Title: Kaempferol 3-sophoroside

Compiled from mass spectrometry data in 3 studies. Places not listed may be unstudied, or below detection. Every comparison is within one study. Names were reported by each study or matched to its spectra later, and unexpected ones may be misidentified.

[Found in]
flower (Oldenlandia corymbosa) [1 study]
fruit (Oldenlandia corymbosa) [1 study]
leaf (Oldenlandia corymbosa) [1 study]
root (Oldenlandia corymbosa) [1 study]
flower (Oldenlandia diffusa) [1 study]
fruit (Oldenlandia diffusa) [1 study]
leaf (Oldenlandia diffusa) [1 study]
stem (Oldenlandia diffusa) [1 study]
fermented vegetable (microbial community with Brassica napus with Allium chrysanthum) [1 study]

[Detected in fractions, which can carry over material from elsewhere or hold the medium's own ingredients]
leaf, nanovesicles (Eruca vesicaria subsp. sativa) [1 study]

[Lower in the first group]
fermentation day 5 vs day 0 — Huang Suan fermented vegetable made from young rapeseed pods and Allium chrysanthum — 2x (n=3)
fermentation day 10 vs day 0 — Huang Suan fermented vegetable made from young rapeseed pods and Allium chrysanthum — 11x (n=3)
fermentation day 15 vs day 0 — Huang Suan fermented vegetable made from young rapeseed pods and Allium chrysanthum — 12x (n=3)
fermentation day 20 vs day 0 — Huang Suan fermented vegetable made from young rapeseed pods and Allium chrysanthum — 15x (n=3)

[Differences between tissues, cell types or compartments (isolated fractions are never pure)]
flower vs leaf — Oldenlandia corymbosa — 6.4x higher (n=6)
flower vs leaf — Oldenlandia diffusa — 2x higher (n=6)
fruit vs flower — Oldenlandia corymbosa — 13x lower (n=6)
fruit vs flower — Oldenlandia diffusa — 6.7x lower (n=6)
leaf vs root — Oldenlandia diffusa — 29x higher (n=6)
stem vs root — Oldenlandia corymbosa — 3x lower (n=6)
stem vs root — Oldenlandia diffusa — 4x higher (n=6)